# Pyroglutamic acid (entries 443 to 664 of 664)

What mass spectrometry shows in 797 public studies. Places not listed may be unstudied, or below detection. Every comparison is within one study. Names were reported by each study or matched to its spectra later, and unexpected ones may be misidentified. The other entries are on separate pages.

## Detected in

- milk (Sus scrofa) — 1 study
- liver (Sus scrofa) — 1 study
- immature Sertoli cells (Sus scrofa) — 1 study
- cultured cells (Synechococcus sp.) — 1 study
- feces (Taeniopygia guttata) — 1 study
- larva (Thitarodes xiaojinensis) — 1 study
- larva (Thitarodes xiaojinensis with Ophiocordyceps sinensis) — 1 study
- feces (Trachemys scripta elegans) — 1 study
- fruiting body (Tremella fuciformis) — 1 study
- cultured cells (Trichosporon asahii) — 1 study
- spike (Triticum aestivum) — 1 study
- anther (Triticum aestivum with Fusarium graminearum) — 1 study
- leaf (Triticum aestivum) — 1 study
- grain (Triticum aestivum) — 1 study
- leaf (Undaria pinnatifida) — 1 study
- mycelium (Verticillium dahliae) — 1 study
- cultured cells (Vibrio harveyi) — 1 study
- berry (Vitis vinifera) — 1 study
- leaf (Withania somnifera) — 1 study
- cultured cells (Yarrowia lipolytica) — 1 study
- leaf (Zea mays) — 1 study
- fermented mung bean sour liquid (microbial community with Vigna radiata) — 1 study
- salt marsh sediment (microbial community) — 1 study
- soil (microbial community) — 1 study
- grassland soil (microbial community) — 1 study
- rhizosphere soil (microbial community with Nicotiana tabacum with Glycine max) — 1 study
- compost (microbial community) — 1 study
- forest soil (microbial community) — 1 study
- hindgut (microbial community with Apis mellifera) — 1 study
- facial skin (microbial community with Mus musculus) — 1 study
- rhizosphere soil (microbial community with Saposhnikovia divaricata) — 1 study
- rhizosphere soil (microbial community with Solanum lycopersicum) — 1 study
- rhizosphere soil (microbial community with Solanum lycopersicum with Ralstonia solanacearum) — 1 study
- rhizosphere (microbial community) — 1 study
- rhizosphere soil (microbial community with Carthamus tinctorius) — 1 study
- agricultural soil (microbial community) — 1 study
- kefir (microbial community with Bos taurus) — 1 study
- supragingival dental plaque (microbial community with Homo sapiens) — 1 study
- stinky tofu brine (microbial community with Glycine max) — 1 study
- lake water (microbial community) — 1 study
- periphyton (microbial community) — 1 study
- rhizosphere soil (microbial community with Arachis hypogaea) — 1 study
- rhizosphere soil (microbial community with Glycine max) — 1 study

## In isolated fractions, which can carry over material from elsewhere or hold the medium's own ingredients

- cultured cells, culture medium (Saccharomyces cerevisiae) — 4 studies
- cultured cells, culture medium (Enterococcus faecalis) — 2 studies
- cultured cells, culture medium (Enterococcus faecium) — 2 studies
- cultured cells, culture medium (Escherichia coli) — 2 studies
- cultured cells, culture medium (Acinetobacter lwoffii) — 1 study
- cultured cells, culture medium (Akkermansia muciniphila) — 1 study
- cultured cells, extracellular vesicles (Alicyclobacillus acidoterrestris) — 1 study
- cell suspension culture, soluble fraction (Arabidopsis thaliana) — 1 study
- seedling, exudate (Arabidopsis thaliana) — 1 study
- leaf surface, surface wash (Arabidopsis thaliana) — 1 study
- cultured cells, culture medium (Aspergillus fumigatus) — 1 study
- cultured cells, extracellular vesicles (Bacillus subtilis) — 1 study
- cultured cells, culture medium (Bacillus subtilis) — 1 study
- cultured cells, culture medium (Bifidobacterium longum) — 1 study
- root apoplastic fluid, culture medium (Brassica rapa with Pseudomonas sp.) — 1 study
- duodenum, mucus (Camelus bactrianus) — 1 study
- jejunum, mucus (Camelus bactrianus) — 1 study
- ileum, mucus (Camelus bactrianus) — 1 study
- flower, culture medium (Dendrobium officinale) — 1 study
- culture medium (Enterobacter ludwigii) — 1 study
- cultured cells, cell extract (Escherichia coli) — 1 study
- cultured cells, outer membrane vesicles (Escherichia coli) — 1 study
- culture medium (Escherichia coli) — 1 study
- root exudate (Haloxylon ammodendron) — 1 study
- fruit, extracellular vesicles (Hippophae rhamnoides) — 1 study
- Ect1/E6E7 cells, culture medium (Homo sapiens) — 1 study
- Ect1/E6E7 cells, culture medium (Homo sapiens with Acinetobacter lwoffii) — 1 study
- blastocyst, culture medium (Homo sapiens) — 1 study
- glioblastoma stem cells, culture medium (Homo sapiens) — 1 study
- glioblastoma stem cells, culture medium (Homo sapiens with Rattus norvegicus) — 1 study
- skin-derived precursor-derived hepatic cells, culture medium (Homo sapiens) — 1 study
- gastric cancer organoids, culture medium (Homo sapiens) — 1 study
- HepG2 cells, culture medium (Homo sapiens) — 1 study
- HCE-T cells, culture medium (Homo sapiens) — 1 study
- hepatocytes, culture medium (Homo sapiens) — 1 study
- leaf, apoplast (Hordeum vulgare) — 1 study
- leaf, apoplast (Hordeum vulgare with Xanthomonas translucens) — 1 study
- cultured cells, culture medium (Klebsiella aerogenes) — 1 study
- cultured cells, culture medium (Lacticaseibacillus rhamnosus) — 1 study
- cultured cells, outer membrane vesicles (Lactococcus lactis) — 1 study
- leaf surface, surface exudates (Lactuca sativa with Escherichia coli) — 1 study
- cultured cells, culture medium (Limosilactobacillus fermentum) — 1 study
- root exudate, culture medium (Medicago sativa) — 1 study
- cultured cells, culture medium (Microcystis aeruginosa) — 1 study
- cultured cells, culture medium (Morganella morganii) — 1 study
- proximal colon, mucus (Mus musculus) — 1 study
- mid colon, mucus (Mus musculus) — 1 study
- distal colon, mucus (Mus musculus) — 1 study
- bone marrow-derived macrophages, culture medium (Mus musculus) — 1 study
- MSIE cells, culture medium (Mus musculus) — 1 study
- mammary epithelial organoids, culture medium (Mus musculus) — 1 study
- adipocytes differentiated from stromal vascular cells, culture medium (Mus musculus) — 1 study
- root, root exudates (Musa acuminata) — 1 study
- cultured cells, culture medium (Myxococcus xanthus) — 1 study
- cultured cells, culture medium (Proteus mirabilis) — 1 study
- cultured cells, culture medium (Providencia stuartii) — 1 study
- root, root exudate (Prunus persica) — 1 study
- cultured cells, culture medium (Pseudomonas protegens) — 1 study
- brain organoids, culture medium (Rattus norvegicus) — 1 study
- cultured cells, culture medium (Rhizopus microsporus) — 1 study
- cultured cells, culture medium (Saccharomyces cerevisiae with Weissella confusa) — 1 study
- cultured cells, extracellular vesicles (Shewanella oneidensis) — 1 study
- cultured cells, culture medium (Staphylococcus aureus) — 1 study
- cultured cells, culture medium (Staphylococcus epidermidis) — 1 study
- cultured cells, culture medium (Staphylococcus saprophyticus) — 1 study
- cultured cells, culture medium (Streptomyces sp. HU2014) — 1 study
- cultured cells, culture medium (Weissella confusa) — 1 study
- cultured cells, culture medium (microbial community) — 1 study
- synthetic bacterial community culture, culture medium (microbial community) — 1 study
- in vitro gut fermenter, ascending colon compartment, culture medium (microbial community) — 1 study
- biological soil crust, soil water (microbial community) — 1 study

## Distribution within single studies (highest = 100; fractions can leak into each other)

- Homo sapiens: in vitro gut fermenter, ascending colon compartment culture medium 100, feces 4, in vitro gut fermenter, transverse colon compartment culture medium 3, in vitro gut fermenter, descending colon compartment culture medium 2

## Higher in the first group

- adenine-induced chronic kidney disease (0.2% adenine diet, 6 weeks) vs normal diet — blood plasma of adult female C57BL/6 mice — 2.1x (n=6)
- acute GVHD onset vs no GVHD (day 90), allogeneic stem cell transplant recipients — human EDTA blood plasma from adults in HLA-identical sibling stem cell transplant pairs — 1.5x (n=26)
- day of calving vs 21 days prepartum — blood plasma of multiparous Holstein dairy cows — 1.8x (n=22)
- hyperinsulinaemic androgen excess vs healthy — blood serum of adolescent girls — 1.7x (n=12)
- Babesia microti infection, 9 days vs non-infected — serum of female BALB/c mice — 1.8x (n=8)
- lethal-dose etomidate vs control — brain tissue (cerebellum and olfactory bulbs removed) of mice — 1.7x (n=5)
- postnatal day 56 vs postnatal day 21, vehicle-treated — mid-brain segment including basal ganglia of C57BL/6 mice — 1.6x (n=6)
- expansion stage (115 days) vs initiation stage (70 days) — bulbils of field-grown Tiegun yam (Dioscorea polystachya) — 3.6x (n=6)
- broth after Fusobacterium mortiferum growth vs uninoculated broth — brain heart infusion broth culture medium of Fusobacterium mortiferum ATCC 25557 — 2.1x (n=4)
- acid stress at pH 2.5 vs control at pH 4.0 — exosomes (extracellular vesicles) isolated from cultures of Alicyclobacillus acidoterrestris DSM 3922 — 3.4x (n=4)
- ASN2 deletion vs wild type — Candida glabrata cells cultured in DMEM for 3 h — 1.7x (n=6)
- citZ deletion vs none, both in citB transposon mutant — Staphylococcus aureus Newman cells grown 12 h in TSB — 3.4x (n=6)
- ccpE deletion vs none, both in citB transposon mutant — Staphylococcus aureus Newman cells grown 12 h in TSB — 3.4x (n=6)
- 50 vs 30 days after pollination — embryos of developing Juglans mandshurica fruit — 18x (n=3)
- bacterial colonization vs germ-free, at 9 weeks — feces of gnotobiotic C57BL/6J mice — 14x (n=4)
- bacteria plus yeast colonization vs germ-free, at 9 weeks — feces of gnotobiotic C57BL/6J mice — 9.1x (n=4)
- bacteria plus yeasts vs yeasts alone, at 4 weeks — feces of gnotobiotic C57BL/6J mice — 8.2x (n=3)
- antibiotic cocktail (3 days) vs untreated — faeces of 8-week-old male C57BL/6 mice — 5.1x (n=38)
- inflammatory bowel disease vs healthy controls — human feces — 2.1x (n=43)
- pulmonary tuberculosis with type 2 diabetes vs healthy — feces of adults — 3.2x (n=13)
- DBP-contaminated vs uncontaminated soil, low-accumulation variety — leaves of 45-day-old pot-grown choysum (Brassica rapa var. parachinensis) — 2.9x (n=6)
- low- vs high-DBP-accumulation variety, both in DBP-contaminated soil — leaves of 45-day-old pot-grown choysum (Brassica rapa var. parachinensis) — 1.9x (n=6)
- 48 h re-watering vs 96 h PEG-6000 osmotic stress — leaves of Zea mays B73 seedlings — 2.8x (n=3)
- P. syringae DC3000 vs mock (72 h), cdk8 mutant — leaves of 5-week-old Arabidopsis thaliana plants (Col-0 background) — 1.8x (n=4)
- 2 mM butyrate (2 days) vs untreated — immortalized mouse small intestinal epithelial (MSIE) cells — 2x (n=4)
- winter vs summer — needles of mature Cryptomeria fortunei trees — 1.6x (n=3)
- pollinated vs unpollinated, 4 days after anthesis, wild type — ovaries of Solanum lycopersicum cv. Micro-Tom plants — 1.7x (n=6)
- procera mutant vs wild type, unpollinated, 4 days after anthesis — ovaries of Solanum lycopersicum cv. Micro-Tom plants — 1.5x (n=6)
- KMT9α siRNA knockdown vs control siRNA (72 h) — human PC-3M prostate cancer cells — 1.8x (n=6)
- Ralstonia solanacearum inoculated vs uninoculated, both at 25 °C — rhizosphere soil of tomato (Solanum lycopersicum) plants — 1.6x (n=6)
- Ralstonia solanacearum inoculated vs uninoculated, both at 35 °C — rhizosphere soil of tomato (Solanum lycopersicum) plants — 1.5x (n=6)
- chemical plus bio-organic fertilizer vs chemical fertilizer alone — roots of Nicotiana tabacum plants grown in rhizoboxes — 1.8x (n=3)
- chemical plus organic fertilizer vs chemical fertilizer alone — roots of Nicotiana tabacum plants grown in rhizoboxes — 1.8x (n=3)
- 200 mM NaCl vs water (1 day) — roots of Cucurbita pepo cv. Xinhu 105 seedlings — 4x (n=3)
- prolonged 150 mM NaCl vs water, lhy-10 RNAi line — roots of potted hybrid aspen (Populus tremula × P. tremuloides) plants — 3.1x (n=4)
- prolonged 300 mM mannitol vs water, lhy-10 RNAi line — roots of potted hybrid aspen (Populus tremula × P. tremuloides) plants — 2.5x (n=4)
- prolonged 150 mM NaCl vs water, prr7-5 RNAi line — roots of potted hybrid aspen (Populus tremula × P. tremuloides) plants — 2.4x (n=4)
- prolonged 300 mM mannitol vs water, prr7-5 RNAi line — roots of potted hybrid aspen (Populus tremula × P. tremuloides) plants — 2.2x (n=4)
- 7 d drought vs well watered, cultivar Ganon 3 — roots of alfalfa (Medicago sativa) seedlings — 3.4x (n=6)
- 1 d rewatering after drought vs drought, cultivar Ganon 3 — roots of alfalfa (Medicago sativa) seedlings — 5.8x (n=6)
- 1 d rewatering after drought vs drought, cultivar WL168 — roots of alfalfa (Medicago sativa) seedlings — 5.5x (n=6)
- gonadotropin-treated idiopathic hypogonadotropic hypogonadism vs healthy — seminal plasma of men — 2.6x (n=13)
- NaCl stress (4 days) vs no salt — shoots of hydroponically grown peanut (Arachis hypogaea cv. Luhua 14) seedlings — 2.9x (n=6)
- salt stress then 3-day recovery vs no salt — shoots of hydroponically grown peanut (Arachis hypogaea cv. Luhua 14) seedlings — 3.1x (n=6)
- storage at 12 °C vs 5 °C, both for 40 d — taproots of greenhouse-grown sugarbeet (Beta vulgaris) plants — 3x (n=6)
- storage at 12 °C vs 5 °C, both for 120 d — taproots of greenhouse-grown sugarbeet (Beta vulgaris) plants — 1.9x (n=6)
- 120 vs 90 days after planting — tubers of 'Tiegun' yam (Dioscorea polystachya) — 1.5x (n=6)
- 150 vs 90 days after planting — tubers of 'Tiegun' yam (Dioscorea polystachya) — 2x (n=6)
- 180 vs 90 days after planting — tubers of 'Tiegun' yam (Dioscorea polystachya) — 2.6x (n=6)
- cigarette smoke exposure vs none, 9 weeks — urine of Sprague-Dawley rats — 1.7x (n=10)

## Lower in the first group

- Newcastle disease virus infection (MOI 3, 24 h) vs mock — human A549 lung carcinoma cells — 1.6x (n=5)
- traumatic ONFH stage I/II vs healthy controls — blood plasma of adult humans — 1.7x (n=13)
- malaria infection vs healthy — blood plasma of adults — 1.6x (n=7)
- maturation stage (about 175-180 days) vs expansion stage (115 days) — bulbils of field-grown Tiegun yam (Dioscorea polystachya) — 8.4x (n=6)
- salinity 60 PSU vs 35 PSU (27 h osmotic stress vs control) — cells of the diatom Skeletonema costatum RCC75 from batch cultures — 2.3x (n=4)
- uric acid (6400 µmol/L, 48 h) vs MRS medium alone — conditioned MRS medium of Lacticaseibacillus rhamnosus M2b cultures — 1.9x (n=6)
- evolved (no glycine) vs parental fumarate producer (with glycine) — culture supernatant of Saccharomyces cerevisiae CEN.PK strains grown in glucose minimal medium — 1.9x (n=3)
- pooled human serum vs RPMI 1640 medium — cells of Streptococcus pyogenes strain 5448 (M1T1) — 3.4x (n=6)
- pooled human serum vs RPMI 1640 medium — cells of Streptococcus pyogenes strain PS006 (M28) — 4.7x (n=6)
- pooled human serum vs RPMI 1640 medium — cells of Streptococcus pyogenes strain PS003 (M77) — 11x (n=6)
- co-culture with A. lwoffii vs cells alone (18 h) — culture medium of human ECT1/E6E7 cervical epithelial cells co-cultured with Acinetobacter lwoffii vs culture medium of human ECT1/E6E7 cervical epithelial cells — 4.9x (n=6)
- 12 months vs 6 months, vaginally delivered non-allergic infants — feces of human infants at risk of allergy — 4.7x (n=39)
- paeonol 50 mg/kg vs vehicle, both with 3% DSS colitis — feces of male BALB/c mice — 2.4x (n=7)
- anemia of chronic renal failure vs healthy controls — feces of adults — 2.1x (n=20)
- 12 h vs 1 h of fermentation — mung bean sour liquid, a traditionally fermented food — 2.1x (n=6)
- 24 h vs 1 h of fermentation — mung bean sour liquid, a traditionally fermented food — 2.9x (n=6)
- black rice varieties vs brown rice varieties — mature unmilled grains of Asian rice (Oryza sativa) varieties — 2.5x (n=4)
- hd4 mutant vs wild type — dehusked grain of Hassawi red rice (Oryza sativa) — 2x (n=3)
- multiplex Hd2/Hd4/Hd5/GS3/GN1a/Sd1 mutant vs wild type — dehusked grain of Hassawi red rice (Oryza sativa) — 1.7x (n=3)
- Vibrio parahaemolyticus challenge vs saline, both with control dsRNA — hemolymph plasma of Pacific white shrimp (Litopenaeus vannamei) — 1.7x (n=6)
- ischemia-reperfusion injury vs sham surgery (day 21) — kidney of adult male C57BL/6 mice — 5.5x (n=4)
- noon (12:00) vs night (2:00) sampling — planktonic microbiome from Lake Taihu surface water collected on 0.7 µm glass-fibre filters — 3.2x (n=4)
- noon (12:00) vs night (2:00) sampling — phytoplankton from Lake Taihu surface water collected with a 20 µm net — 2.2x (n=4)
- ecotype GS2 vs ecotype GS1, both with normal potassium — leaves of wild soybean (Glycine soja) seedlings — 1.6x (n=4)
- ecotype GS2 vs ecotype GS1, both under low potassium stress — leaves of wild soybean (Glycine soja) seedlings — 1.9x (n=4)
- 40 vs 20 days after topping, field site LF — leaves of field-grown Nicotiana tabacum cv. K326 plants — 2x (n=3)
- cultivar Emerald Tassels vs Coral Fountain — leaves of 2-month-old greenhouse-grown Amaranthus caudatus plants — 1.6x (n=3)
- X. translucens pv. undulosa vs water infiltration, 24 h — mesophyll apoplastic fluid from leaves of barley (Hordeum vulgare cv. Morex) — 1.9x (n=4)
- northern Zhejiang vs southern Fujian cultivar, both at 8 °C — leaves of Kandelia obovata seedlings — 2.2x (n=6)
- niacin-free diet vs normal diet, both with GNE-617 — subcutaneous xenograft tumors of human Lu-139 small cell lung cancer cells in NOG mice — 1.6x (n=4)
- GNE-617 vs untreated, both on niacin-free diet — subcutaneous xenograft tumors of human Lu-139 small cell lung cancer cells in NOG mice — 1.5x (n=4)
- complete medium vs medium lacking all essential amino acids (6 h) — primary mammary epithelial cells of dairy cows expanded in culture — 1.9x (n=6)
- yogurt (fermented) vs non-fermented milk — lyophilized dairy products made from cow's milk — 2x (n=5)
- PDAC tumor vs non-tumor pancreatic tissue — pancreatic tissue from patients with pancreatic ductal adenocarcinoma — 2x (n=33)
- Paris polyphylla var. chinensis vs var. yunnanensis — rhizomes of 4-year-old field-grown Paris polyphylla var. chinensis plants vs rhizomes of 4-year-old field-grown Paris polyphylla var. yunnanensis plants — 1.9x (n=10)
- tobacco–safflower rotation at Longpan vs soybean–safflower rotation at Chenghai — rhizosphere soil of flowering safflower (Carthamus tinctorius) in field plots in Yunnan — 1.7x (n=6)
- apple orchard intercropping at Lijiang vs soybean–safflower rotation at Chenghai — rhizosphere soil of flowering safflower (Carthamus tinctorius) in field plots in Yunnan — 1.6x (n=6)
- drought-resistant WL168 vs drought-sensitive Ganon 3, both after 7 d drought — roots of alfalfa (Medicago sativa) seedlings — 1.6x (n=6)
- 14 vs 7 days after flowering, cultivar 9311 — developing grains of field-grown rice (Oryza sativa) — 8.5x (n=4)
- cultivar Hopi Red Dye vs Golden Giant — mature grains of Amaranthus cruentus — 1.5x (n=3)
- acute wound edge day 1 vs unwounded skin — skin biopsies from the lower leg of older human adults — 1.8x (n=13)
- acute wound edge day 7 vs unwounded skin — skin biopsies from the lower leg of older human adults — 2.8x (n=13)
- chronic venous ulcer edge vs unwounded skin — skin biopsies from the lower leg of older human adults — 12x (n=9)
- NAMPT inhibitor FK866 (48 h) vs untreated — human small cell lung cancer cell lines (87-5, NCI-H209, Lu-139, MS-1) — 2.2x (n=4)
- 15 days vs 0 days of fermentation — Changsha stinky tofu fermentation brine — 2.6x (n=6)
- 30 days vs 0 days of fermentation — Changsha stinky tofu fermentation brine — 16x (n=6)
- 45 days vs 0 days of fermentation — Changsha stinky tofu fermentation brine — 25x (n=6)
- 60 days vs 0 days of fermentation — Changsha stinky tofu fermentation brine — 21x (n=6)
- 1 µM coronatine from day 0 vs untreated, harvested on day 27 — whole plants of Lemna paucicostata (Lemna aequinoctialis) grown in liquid half-strength MS medium — 1.6x (n=4)
- 1 µM coronatine from day 0 vs untreated, harvested on day 32 — whole plants of Lemna paucicostata (Lemna aequinoctialis) grown in liquid half-strength MS medium — 1.9x (n=4)
- 1 µM coronatine from day 28 vs untreated, harvested on day 32 — whole plants of Lemna paucicostata (Lemna aequinoctialis) grown in liquid half-strength MS medium — 2.1x (n=4)
- GNE-617 (collected day 7) vs no inhibitor, both on niacin-free diet — Lu-139 small cell lung carcinoma xenograft tumours grown subcutaneously in NOG mice — 1.5x (n=5)

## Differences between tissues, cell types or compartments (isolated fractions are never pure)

- ileal vs duodenal Peyer's patches — Camelus bactrianus mucus — 4.4x higher (n=6)
- descending colon vs ascending colon compartment — culture supernatant from the descending colon compartment of a SHIME in vitro gut fermenter inoculated with human feces vs culture supernatant from the ascending colon compartment of a SHIME in vitro gut fermenter inoculated with human feces — 38x lower (n=26)
- transverse colon vs ascending colon compartment — culture supernatant from the transverse colon compartment of a SHIME in vitro gut fermenter inoculated with human feces vs culture supernatant from the ascending colon compartment of a SHIME in vitro gut fermenter inoculated with human feces — 20x lower (n=26)
- root tip vs mature leaf — Kalanchoe fedtschenkoi — 2.4x higher (n=3)
- stem vs mature leaf — Kalanchoe fedtschenkoi — 2.5x higher (n=3)